# Short-chain fatty acids in feces of healthy adults

Stool from healthy adults attending routine health check-ups served as the control group in a study of gut microbiota and acute kidney injury. Short-chain fatty acids such as acetate, propionate and butyrate are made when gut bacteria ferment dietary fibre. Butyrate is a main energy source for colonic cells and signals through receptors such as GPR43. A targeted gas chromatography–mass spectrometry method quantified a panel of straight- and branched-chain fatty acids from two to nine carbons.

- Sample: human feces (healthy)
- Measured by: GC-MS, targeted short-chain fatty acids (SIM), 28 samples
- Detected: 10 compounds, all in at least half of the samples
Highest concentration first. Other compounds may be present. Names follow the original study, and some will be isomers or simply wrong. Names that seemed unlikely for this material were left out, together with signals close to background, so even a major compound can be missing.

1. Acetic acid
2. Propionic acid
3. Butyric acid
4. Valeric acid
5. Isobutyric acid
6. Isovaleric acid
7. Nonanoic acid
8. Caproic acid
9. Caprylic acid
10. Heptanoic acid

Acetic, propionic and butyric acids lead the panel by a wide margin, in that order, and the longer straight-chain acids from caproic to nonanoic acid are far less abundant.